**TCA cycle, glycolytic and nucleotide metabolites in primed human embryonic stem cells after inducible CRISPRi knockdown of OGDH**

Primed human embryonic stem cells carrying a doxycycline-inducible CRISPR interference system against OGDH were cultured with doxycycline for four days to silence the gene, or left without it. OGDH encodes the E1 subunit of the 2-oxoglutarate dehydrogenase complex, which converts 2-oxoglutarate (alpha-ketoglutarate) to succinyl-CoA in the mitochondrial TCA cycle and feeds NADH to respiration. Central carbon and energy metabolites were quantified by targeted HILIC LC-MS/MS in negative ion mode.

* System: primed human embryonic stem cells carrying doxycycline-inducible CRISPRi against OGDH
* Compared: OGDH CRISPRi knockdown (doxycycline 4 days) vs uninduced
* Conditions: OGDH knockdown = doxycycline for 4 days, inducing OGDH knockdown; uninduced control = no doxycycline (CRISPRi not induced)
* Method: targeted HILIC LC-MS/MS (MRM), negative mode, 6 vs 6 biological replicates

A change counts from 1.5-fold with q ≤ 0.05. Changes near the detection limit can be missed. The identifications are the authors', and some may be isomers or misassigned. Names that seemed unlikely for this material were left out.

Of 26 compounds tested, 6 were higher and 4 lower in “OGDH knockdown” than in “uninduced control”.

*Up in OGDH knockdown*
* AMP | 4.1-fold, 6/6 agree
* 2-Oxoglutaric acid | 2.9-fold, 6/6 agree
* GMP | 2.7-fold, 6/6 agree
* GDP | 2.2-fold, 6/6 agree
* Fructose 1,6-bisphosphate | 2.1-fold, 6/6 agree
* Fructose 6-phosphate | 1.7-fold, 6/6 agree

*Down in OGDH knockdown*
* Malic acid | 7.4-fold, 6/6 agree
* ATP | 2.8-fold, 6/6 agree
* cis-Aconitic acid | 1.9-fold, 6/6 agree
* Phosphoenolpyruvic acid | 1.6-fold, 6/6 agree

2-Oxoglutaric acid, the substrate of the OGDH complex, accumulates while malic acid downstream in the cycle falls, as expected when the cycle is blocked at this step. ATP drops and AMP rises, pointing to energy stress, alongside changes in upper glycolytic intermediates. Only the knockdown cells received doxycycline, which can itself affect mitochondrial function, and OGDH loss drives these cells out of pluripotency and towards death, so some changes may reflect a shift in cell state.